Title: Negative-mode LC-MS metabolite profile of human intrahepatic biliary organoids from normal pediatric liver

Biliary organoids were established from intrahepatic bile-duct cells taken from histologically normal liver tissue of children. They are controls in a study of biliary atresia. Methanol/water extracts were analysed by reversed-phase liquid chromatography and high-resolution mass spectrometry in negative ion mode, which captures organic acids, nucleotides and free fatty acids well.

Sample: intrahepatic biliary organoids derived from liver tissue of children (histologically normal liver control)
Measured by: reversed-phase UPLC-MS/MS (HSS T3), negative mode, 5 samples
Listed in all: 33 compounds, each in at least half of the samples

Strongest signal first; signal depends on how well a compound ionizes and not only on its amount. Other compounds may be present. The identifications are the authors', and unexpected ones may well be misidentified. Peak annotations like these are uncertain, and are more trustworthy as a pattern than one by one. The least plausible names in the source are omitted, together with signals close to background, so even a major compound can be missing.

N-Acetylneuraminic acid
Ketoleucine
Malic acid
Arachidonic acid
Aspartic acid
Citric acid
Stearic acid
gamma-Glu-Cys
UMP
Uridine
2-Oxoadipic acid
EPA
FA 20:3
Glycerophosphoethanolamine  seen in 4 of 5
Docosahexaenoic acid
Docosapentaenoic acid
Thymidine  seen in 4 of 5
Palmitic acid
Xanthine
N-Acetylleucine
LPE 20:3
UDP-galactose
GMP
FA 20:1
Adrenic acid
Ribose 5-phosphate  seen in 3 of 5
ADP-ribose  seen in 4 of 5
GDP
N-Acetylphenylalanine
2-Phosphoglyceric acid  seen in 4 of 5
Xanthosine
gamma-Glu-Leu
N-Lactoyl-phenylalanine  seen in 4 of 5

N-acetylneuraminic acid (sialic acid) ranks highest, which fits epithelial cells that carry heavily sialylated surface glycoproteins. The TCA-cycle intermediates malate and citrate are prominent, as are polyunsaturated fatty acids including arachidonic acid, EPA and DHA.